# MLCL 54:5

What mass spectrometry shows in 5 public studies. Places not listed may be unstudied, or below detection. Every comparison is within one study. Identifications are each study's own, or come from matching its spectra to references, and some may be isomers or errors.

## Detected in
- heart left ventricle (Homo sapiens) [1 study]
- skin fibroblasts (Homo sapiens) [1 study]
- gastrocnemius muscle (Mus musculus) [1 study]
- heart (Mus musculus) [1 study]
- brown adipose tissue (Mus musculus) [1 study]
- RAW264.7 cells (Mus musculus) [1 study]

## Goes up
- nicotinamide riboside chow (8 weeks) vs control chow, Taz knockout [heart of mice]: 2.5× (n=6)